PE O-40:5

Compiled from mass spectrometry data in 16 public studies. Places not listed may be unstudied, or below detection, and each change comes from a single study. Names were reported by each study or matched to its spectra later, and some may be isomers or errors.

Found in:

- blood plasma (Homo sapiens): 2 studies
- blood serum (Homo sapiens): 2 studies
- heart (Mus musculus): 2 studies
- iPSC-derived brain organoids (Homo sapiens): 1 study
- neuroblastoma PDX-derived organoid cells (Homo sapiens): 1 study
- urine (Homo sapiens): 1 study
- esophageal squamous cell carcinoma cells (Homo sapiens): 1 study
- brain organoids (Homo sapiens): 1 study
- C2C12 cells (Mus musculus): 1 study
- inner ear (Mus musculus): 1 study
- brown adipose tissue (Mus musculus): 1 study
- liver (Mus musculus): 1 study
- ovary (Mytilus edulis): 1 study
- testis (Mytilus edulis): 1 study

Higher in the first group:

- Scd1 knockout vs wild type, both differentiated for 96 h, in mouse C2C12 cells: 2.2x (n=3)
- Scd1 knockout vs wild type, both differentiated with 10 µM oleic acid, in mouse C2C12 cells: 2.2x (n=3)

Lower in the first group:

- brown adipocyte-like differentiation (96 h) vs undifferentiated, wild type, in mouse C2C12 cells: 2.2x (n=3)